# PG 16:1_18:1

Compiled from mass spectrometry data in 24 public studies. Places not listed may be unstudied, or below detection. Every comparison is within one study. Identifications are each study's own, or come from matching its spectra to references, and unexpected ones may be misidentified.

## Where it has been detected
- shoot (Arabidopsis thaliana) — 1 study
- whole adult (Drosophila melanogaster) — 1 study
- cultured cells (Escherichia coli) — 1 study
- HCCLM3 cells (Homo sapiens) — 1 study
- HEK293T cells (Homo sapiens) — 1 study
- breast cancer xenograft (Homo sapiens with Mus musculus) — 1 study
- breast cancer xenograft (Homo sapiens with Mus musculus with Gallus gallus) — 1 study
- HCT116 cells (Homo sapiens) — 1 study
- DLD-1 cells (Homo sapiens) — 1 study
- HEK293 cells (Homo sapiens) — 1 study
- LIM1215 cells (Homo sapiens) — 1 study
- NCI-H460 cells (Homo sapiens) — 1 study
- HEC-1-B cells (Homo sapiens) — 1 study
- saliva (Homo sapiens) — 1 study
- embryonic fibroblasts (Mus musculus) — 1 study
- cancer-associated adipocytes (Mus musculus) — 1 study
- colon (Mus musculus) — 1 study
- C2C12 cells (Mus musculus) — 1 study
- macrophages (Mus musculus) — 1 study
- alveolar macrophages (Mus musculus) — 1 study
- cultured cells (Mycobacterium smegmatis) — 1 study
- cultured cells (Mycolicibacterium smegmatis) — 1 study
- cultured cells (Pseudomonas aeruginosa) — 1 study
- cultured cells (Pseudomonas protegens) — 1 study
- cultured cells (Pseudomonas umsongensis) — 1 study
- blubber (Tursiops truncatus) — 1 study